# MGDG 36:3

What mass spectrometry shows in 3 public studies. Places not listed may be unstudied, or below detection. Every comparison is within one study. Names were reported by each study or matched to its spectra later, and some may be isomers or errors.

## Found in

  seed (Chenopodium album) — 1 study
  seed (Chenopodium formosanum) — 1 study
  seed (Chenopodium quinoa) — 1 study
  leaf (Solanum lycopersicum) — 1 study
  fruit pericarp (Solanum lycopersicum) — 1 study
  ocean water column (microbial community) — 1 study